Title: Ile-Hyp

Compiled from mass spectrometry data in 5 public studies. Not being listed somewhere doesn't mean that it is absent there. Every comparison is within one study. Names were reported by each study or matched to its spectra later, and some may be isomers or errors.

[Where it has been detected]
- feces (Homo sapiens)	3 studies
- tear fluid (Homo sapiens)	1 study
- intestinal contents (Micropterus salmoides)	1 study